**Effect of light level on sugar nucleotides and phosphates in B12-replete Navicula pelliculosa**

Cultures of the diatom Navicula (Fistulifera) pelliculosa CCMP 543 were grown with ample cobalamin (vitamin B12) under either saturating or low light and filtered in exponential phase. Nucleotides and sugar phosphates were measured by negative-mode HILIC mass spectrometry. Higher light increases photosynthetic carbon fixation, which feeds sugar phosphate and sugar nucleotide pools.

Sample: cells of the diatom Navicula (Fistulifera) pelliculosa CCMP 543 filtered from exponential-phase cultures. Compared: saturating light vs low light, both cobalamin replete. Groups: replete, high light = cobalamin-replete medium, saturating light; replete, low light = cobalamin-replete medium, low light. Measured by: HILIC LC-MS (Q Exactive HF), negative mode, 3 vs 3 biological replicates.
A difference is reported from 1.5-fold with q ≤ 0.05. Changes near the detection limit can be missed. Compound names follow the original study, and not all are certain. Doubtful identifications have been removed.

Of 5 compounds compared, 1 was higher and none lower in “replete, high light” than in “replete, low light”.

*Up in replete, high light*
Name	Factor
UDP-glucose	2.9-fold

UDP-glucose, the precursor of the storage glucan chrysolaminarin, is higher under saturating light.